Title: Lipids identified in human esophageal squamous cell carcinoma cells by untargeted LC-MS

Human esophageal squamous cell carcinoma cells were extracted with methanol and MTBE, and their lipids were profiled by reversed-phase LC-MS with both positive and negative ionization. The cells were vector controls or cells engineered to overexpress or knock down SOX2, a transcription factor and squamous-lineage oncogene, or to overexpress ACSL5, an acyl-CoA synthetase that activates fatty acids for lipid synthesis. The study proposes that SOX2 represses ACSL5 and fatty acid synthesis, diverting acetyl-CoA toward histone acetylation. This page lists the lipids identified across all of these samples together, without amounts.

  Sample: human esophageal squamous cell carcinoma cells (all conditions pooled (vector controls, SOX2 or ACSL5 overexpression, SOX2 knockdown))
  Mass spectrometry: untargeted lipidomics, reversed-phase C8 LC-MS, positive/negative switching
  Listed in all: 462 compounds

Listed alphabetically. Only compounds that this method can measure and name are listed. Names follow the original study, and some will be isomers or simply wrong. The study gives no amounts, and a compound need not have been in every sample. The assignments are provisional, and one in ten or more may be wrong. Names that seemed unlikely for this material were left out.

  Arachidic acid
  Behenic acid
  CAR 12:0
  CAR 14:0
  CAR 14:1
  CAR 15:0
  CAR 16:0
  CAR 16:1
  CAR 17:0
  CAR 17:1
  CAR 18:0
  CAR 18:1
  CAR 18:3
  CAR 20:0
  CAR 20:1
  CAR 20:4
  CAR 2:0
  CAR 4:0
  CAR 5:0
  Cer 32:1;O2
  Cer 33:1;O2
  Cer 34:0;O2
  Cer 34:0;O3
  Cer 34:1;O2
  Cer 34:2;O2
  Cer 35:0;O2
  Cer 35:1;O2
  Cer 36:0;O2
  Cer 36:1;O2
  Cer 36:2;O2
  Cer 37:0;O2
  Cer 37:1;O2
  Cer 37:2;O2
  Cer 38:0;O2
  Cer 38:1;O2
  Cer 38:2;O2
  Cer 39:0;O2
  Cer 39:1;O2
  Cer 39:2;O2
  Cer 40:0;O2
  Cer 40:0;O3
  Cer 40:1;O2
  Cer 40:2;O2
  Cer 40:3;O2
  Cer 41:0;O2
  Cer 41:2;O2
  Cer 42:0;O2
  Cer 42:0;O3
  Cer 42:1;O2
  Cer 42:1;O3
  Cer 42:2;O2
  Cer 42:2;O3
  Cer 42:3;O2
  Cer 43:0;O2
  Cer 43:1;O2
  Cer 43:2;O2
  Cer 44:0;O2
  Cer 44:1;O2
  Cer 44:2;O2
  CL 68:2
  CL 68:3
  CL 68:4
  CL 68:5
  CL 68:6
  CL 70:3
  CL 70:4
  CL 70:5
  CL 70:6
  CL 70:7
  CL 72:4
  CL 72:5
  CL 72:6
  CL 72:7
  CL 72:8
  CL 72:9
  CL 74:10
  CL 74:6
  CL 76:10
  CL 76:12
  Coenzyme Q10
  FA 14:1
  FA 16:1
  FA 16:2
  FA 17:1
  FA 18:1
  FA 18:2
  FA 18:3
  FA 18:4
  FA 20:1
  FA 20:2
  FA 20:3
  FA 20:4
  FA 20:5
  FA 22:1
  FA 22:2
  FA 22:3
  FA 22:4
  FA 22:5
  FA 22:6
  FA 23:1
  FA 24:1
  FA 24:2
  FA 24:4
  FA 24:5
  FA 24:6
  FA 26:1
  Heptadecanoic acid
  Hexacosanoic acid
  Lauric acid
  Lignoceric acid
  LPC 16:0
  LPC 16:1
  LPC 17:0
  LPC 17:1
  LPC 18:0
  LPC 18:1
  LPC 18:2
  LPC 18:3
  LPC 20:0
  LPC 20:5
  LPC 22:0
  LPC 22:1
  LPC 24:0
  LPC 24:1
  LPE 16:0
  LPE 18:0
  LPE 20:1
  LPE 22:1
  LPE 22:5
  LPG 18:1
  LPG 22:6
  LPI 18:0
  Myristic acid
  Nonadecanoic acid
  Palmitic acid
  PC 28:0
  PC 29:0
  PC 30:0
  PC 30:1
  PC 30:2
  PC 32:0
  PC 32:1
  PC 32:2
  PC 33:0
  PC 33:1
  PC 33:2
  PC 34:0
  PC 34:1
  PC 34:2
  PC 34:3
  PC 35:0
  PC 35:1
  PC 35:2
  PC 36:0
  PC 36:1
  PC 36:2
  PC 36:3
  PC 36:5
  PC 37:1
  PC 37:2
  PC 37:3
  PC 38:0
  PC 38:1
  PC 38:2
  PC 38:3
  PC 38:4
  PC 38:5
  PC 39:2
  PC 40:1
  PC 40:2
  PC 40:3
  PC 40:4
  PC 40:5
  PC 40:6
  PC 40:7
  PC 41:4
  PC 42:1
  PC 42:2
  PC 42:4
  PC 42:5
  PC 42:6
  PC 44:2
  PC 44:3
  PC 44:4
  PC 44:5
  PC O-30:0
  PC O-31:0
  PC O-32:0
  PC O-32:1
  PC O-32:2
  PC O-33:0
  PC O-33:1
  PC O-34:0
  PC O-34:1
  PC O-34:2
  PC O-35:0
  PC O-35:1
  PC O-35:2
  PC O-36:0
  PC O-36:1
  PC O-36:2
  PC O-36:3
  PC O-36:4
  PC O-36:5
  PC O-36:6
  PC O-37:4
  PC O-37:5
  PC O-40:3
  PC O-40:4
  PC O-40:5
  PC O-40:6
  PC O-40:7
  PC O-42:6
  PE 32:0
  PE 32:1
  PE 32:2
  PE 34:0
  PE 34:1
  PE 34:2
  PE 34:3
  PE 35:1
  PE 35:2
  PE 36:1
  PE 36:2
  PE 36:3
  PE 36:4
  PE 36:5
  PE 37:1
  PE 37:2
  PE 37:4
  PE 38:1
  PE 38:2
  PE 38:3
  PE 38:5
  PE 38:6
  PE 38:7
  PE 39:5
  PE 39:6
  PE 40:1
  PE 40:2
  PE 40:3
  PE 40:4
  PE 40:5
  PE 40:7
  PE 42:1
  PE 42:2
  PE 42:3
  PE 42:5
  PE 44:4
  PE 44:5
  PE 44:6
  PE O-32:2
  PE O-33:1
  PE O-33:2
  PE O-34:1
  PE O-34:2
  PE O-34:3
  PE O-34:4
  PE O-35:2
  PE O-35:3
  PE O-35:5
  PE O-36:2
  PE O-36:3
  PE O-36:5
  PE O-36:6
  PE O-37:2
  PE O-37:3
  PE O-37:5
  PE O-37:6
  PE O-38:2
  PE O-38:3
  PE O-38:4
  PE O-38:5
  PE O-38:6
  PE O-38:7
  PE O-39:5
  PE O-39:6
  PE O-39:7
  PE O-40:2
  PE O-40:3
  PE O-40:4
  PE O-40:5
  PE O-40:6
  PE O-40:7
  PE O-40:8
  PE O-41:6
  PE O-42:5
  PE O-42:6
  PE O-42:8
  Pentadecanoic acid
  PG 30:0
  PG 32:0
  PG 32:1
  PG 33:1
  PG 34:1
  PG 34:3
  PG 35:1
  PG 36:1
  PG 36:2
  PG 38:2
  PI 32:1
  PI 34:1
  PI 34:2
  PI 34:3
  PI 35:1
  PI 35:2
  PI 36:1
  PI 36:2
  PI 36:3
  PI 36:5
  PI 37:4
  PI 37:5
  PI 38:2
  PI 40:4
  PI 40:5
  PI 40:6
  PS 32:1
  PS 34:1
  PS 34:2
  PS 35:1
  PS 35:2
  PS 36:1
  PS 36:2
  PS 36:3
  PS 37:1
  PS 37:2
  PS 38:2
  PS 38:3
  PS 38:4
  PS 39:3
  PS 40:2
  PS 40:3
  PS 40:4
  PS 40:5
  PS 42:1
  PS 42:2
  PS 42:3
  PS 42:4
  PS 42:5
  SM 32:1;O2
  SM 34:1;O2
  SM 34:2;O2
  ST 27:1;O;S
  Stearic acid
  TG 40:0
  TG 40:1
  TG 40:2
  TG 42:0
  TG 42:1
  TG 42:2
  TG 44:0
  TG 44:1
  TG 44:2
  TG 45:0
  TG 45:1
  TG 45:2
  TG 46:0
  TG 46:1
  TG 46:2
  TG 46:3
  TG 47:0
  TG 47:1
  TG 47:2
  TG 47:3
  TG 48:0
  TG 48:1
  TG 48:2
  TG 48:3
  TG 48:4
  TG 49:0
  TG 49:1
  TG 49:2
  TG 49:3
  TG 50:1
  TG 50:2
  TG 50:3
  TG 50:4
  TG 50:6
  TG 51:0
  TG 51:1
  TG 51:2
  TG 51:3
  TG 51:4
  TG 52:0
  TG 52:1
  TG 52:2
  TG 52:3
  TG 52:4
  TG 52:5
  TG 52:7
  TG 53:0
  TG 53:1
  TG 53:2
  TG 53:3
  TG 53:4
  TG 54:0
  TG 54:1
  TG 54:2
  TG 54:3
  TG 54:4
  TG 54:5
  TG 54:6
  TG 54:7
  TG 54:8
  TG 55:1
  TG 55:2
  TG 55:3
  TG 55:4
  TG 55:5
  TG 55:6
  TG 55:7
  TG 56:0
  TG 56:1
  TG 56:2
  TG 56:3
  TG 56:4
  TG 56:5
  TG 56:6
  TG 56:7
  TG 56:8
  TG 56:9
  TG 57:1
  TG 57:2
  TG 57:4
  TG 57:5
  TG 57:6
  TG 57:7
  TG 57:8
  TG 58:10
  TG 58:2
  TG 58:3
  TG 58:4
  TG 58:5
  TG 58:6
  TG 58:7
  TG 58:8
  TG 58:9
  TG 59:2
  TG 59:3
  TG 59:5
  TG 59:6
  TG 60:10
  TG 60:11
  TG 60:12
  TG 60:2
  TG 60:3
  TG 60:4
  TG 60:5
  TG 60:6
  TG 60:7
  TG 60:8
  TG 60:9
  TG 62:10
  TG 62:11
  TG 62:12
  TG 62:4
  TG 62:5
  TG 62:6
  TG 62:7
  TG 62:8
  TG 62:9
  Tricosanoic acid

The list spans storage lipids (many triacylglycerols), membrane glycerophospholipids including ether-linked PC and PE species, mitochondrial cardiolipins, acylcarnitines, ceramides, free fatty acids and coenzyme Q10. Identifications give only class and summed chain composition, so individual acyl chains and double-bond positions are not resolved. ST 27:1;O;S is most likely cholesterol sulfate, a sterol conjugate characteristic of squamous epithelia.